== Fecal metabolites of 9-week-old mice colonized with a defined bacterial consortium versus germ-free mice ==

Germ-free C57BL/6J mice were either kept germ-free or colonized from birth with 12 mouse-derived gut bacterial species, via colonized dams, in sterile isolators. Fecal pellets at 9 weeks of age were compared by untargeted HILIC LC-MS in negative ion mode, showing what a simple bacterial community adds to or removes from the gut contents.

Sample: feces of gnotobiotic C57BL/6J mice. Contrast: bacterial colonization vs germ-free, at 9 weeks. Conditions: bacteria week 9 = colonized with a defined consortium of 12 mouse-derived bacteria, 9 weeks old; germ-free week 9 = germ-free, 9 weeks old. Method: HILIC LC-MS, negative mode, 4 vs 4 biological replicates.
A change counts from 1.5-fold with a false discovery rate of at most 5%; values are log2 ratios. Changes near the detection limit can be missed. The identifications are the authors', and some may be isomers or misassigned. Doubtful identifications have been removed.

Of 83 compounds compared, 33 were higher and 27 lower in “bacteria week 9” than in “germ-free week 9”.

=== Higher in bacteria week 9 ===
Nicotinic acid: +8.6, q=4e-08; Adenine: +7.7, q=4e-08; Thymine: +4.8, q=2e-06; Taurine: +3.9, q=2e-06; Pyroglutamic acid: +3.8, q=2e-06; 6-Hydroxynicotinic acid: +3.8, q=2e-06; N-Acetylglutamic acid: +3.7, q=6e-06; Uracil: +3.6, q=2e-05; Pantothenic acid: +3.5, q=3e-05; Biotin: +3.4, q=2e-05; 4-Hydroxybenzoic acid: +3.3, q=3e-07; N-Acetylphenylalanine: +3.2, q=2e-06; 3-Ureidopropionic acid: +3.1, q=0.001; Glucose 6-phosphate: +3.0, q=0.04; Hypoxanthine: +2.7, q=4e-05; N-Acetylleucine: +2.5, q=0.002; dTMP: +2.4, q=0.002; N-Acetylaspartic acid: +2.4, q=0.0007; Ferulic acid: +2.2, q=0.001; Proline: +1.9, q=0.004; 5-Hydroxylysine: +1.8, q=0.0002.
Alanine: +1.7, q=0.0006; Creatine: +1.7, q=0.0005; N-Acetyltryptophan: +1.6, q=0.0005; Indole-3-pyruvic acid: +1.5, q=0.002; trans-4-Hydroxyproline: +1.5, q=0.003; Glucosamine: +1.1, q=0.002; N-Acetylmethionine: +1.0, q=0.001; Citrulline: +0.9, q=0.008; Allantoin: +0.8, q=0.005; Pimelic acid: +0.8, q=0.03; Glutamic acid: +0.7, q=0.01; Methionine: +0.6, q=0.03.

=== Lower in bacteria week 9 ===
Guanosine: -6.0, q=1e-07; Raffinose: -6.0, q=2e-06; Stachyose: -5.9, q=2e-06; Asparagine: -5.6, q=1e-07; Inosine: -5.0, q=2e-07; Shikimic acid: -5.0, q=2e-07; Sucrose: -4.6, q=2e-07; Histidine: -4.1, q=1e-07; Serine: -3.7, q=6e-07; Ornithine: -3.4, q=2e-06; Glucosamine 6-phosphate: -3.3, q=2e-06; Xanthosine: -3.3, q=2e-06; Thymidine: -3.3, q=5e-06; Arginine: -3.2, q=2e-06; Deoxycytidine: -3.1, q=6e-05; Uridine: -3.0, q=2e-05; Cytidine: -2.7, q=2e-06; Docosahexaenoic acid: -2.7, q=0.01; Glutamine: -2.6, q=2e-06; N-Acetylalanine: -2.5, q=6e-06; Cysteine: -2.5, q=8e-06.
N-Acetylasparagine: -2.1, q=0.0005; Aspartic acid: -1.4, q=0.0004; Deoxyuridine: -1.3, q=0.003; Threonine: -1.3, q=0.002; Mannitol: -1.1, q=0.003; N-Acetylthreonine: -0.6, q=0.02.

The chow-derived sugars stachyose, raffinose and sucrose fall steeply with bacteria, as do many free amino acids and nucleosides such as guanosine, inosine, asparagine and histidine, which fits their consumption by the microbes. Nicotinic acid, adenine and thymine rise most, and the B vitamins pantothenic acid and biotin also increase.